Title: Gastrocnemius muscle metabolites in female mice receiving cecal contents from exercise-trained versus sedentary donors, after hindlimb immobilization

After gut clearing with polyethylene glycol, exercise-naive adult female mice received repeated cecal content transfers from donors that had run on weighted wheels for eight weeks or from sedentary donors. All recipients then underwent 10 days of unilateral hindlimb casting to induce muscle atrophy. Gastrocnemius muscle was compared between the two recipient groups by untargeted LC-MS/MS.

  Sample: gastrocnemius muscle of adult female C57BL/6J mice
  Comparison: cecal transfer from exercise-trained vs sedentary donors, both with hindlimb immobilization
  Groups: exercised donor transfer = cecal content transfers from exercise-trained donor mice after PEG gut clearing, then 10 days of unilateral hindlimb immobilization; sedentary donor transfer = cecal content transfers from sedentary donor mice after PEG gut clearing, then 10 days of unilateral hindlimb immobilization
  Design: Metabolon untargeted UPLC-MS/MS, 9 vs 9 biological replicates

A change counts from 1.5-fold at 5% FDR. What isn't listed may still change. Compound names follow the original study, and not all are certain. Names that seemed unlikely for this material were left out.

Of 728 compounds compared, 25 were higher and 3 lower in “exercised donor transfer” than in “sedentary donor transfer”.

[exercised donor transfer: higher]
  Taurodeoxycholic acid — 9.3-fold
  7-Ketodeoxycholic acid — 5.3-fold
  CAR 18:3 (tentative) — 4.2-fold
  CAR 18:2 (tentative) — 3.6-fold
  CAR 10:0 — 2.7-fold
  Pipecolic acid — 2.4-fold
  CAR 12:1 — 2.4-fold
  CAR 20:3 (tentative) — 2.2-fold
  CAR 16:1 (tentative) — 2.2-fold
  CAR 10:1 — 2.1-fold
  CAR 20:2 (tentative) — 2.1-fold
  Oxindole-3-acetic acid — 2.1-fold
  CAR 22:4 (tentative) — 2-fold
  Imidazolepropionic acid — 2-fold
  CAR 22:6 (tentative) — 2-fold
  CAR 8:0 — 1.9-fold
  CAR 22:5 (tentative) — 1.9-fold
  CAR 14:1 (tentative) — 1.9-fold
  CAR 12:0 — 1.9-fold
  CAR 20:1 (tentative) — 1.8-fold
  CAR 18:1 — 1.8-fold
  CAR 15:0 (tentative) — 1.8-fold
  CAR 20:4 — 1.7-fold
  CAR 16:0 — 1.7-fold
  CAR 14:0 — 1.6-fold

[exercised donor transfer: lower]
  14-HDoHE or 17-HDoHE — 2.1-fold
  12-HETE — 2-fold
  FA 22:1 — 1.9-fold

Acylcarnitines across a wide range of chain lengths, from C8 to C22, rise together in muscle of recipients of exercise-trained donor material, pointing to a broad shift in fatty acid handling. Bacterially modified bile acids (taurodeoxycholic and 7-ketodeoxycholic acid), pipecolic acid and oxindole-3-acetic acid are also higher, consistent with gut-derived metabolites reaching muscle. The two groups also differed in how much atrophy they developed, which may contribute to the metabolic differences.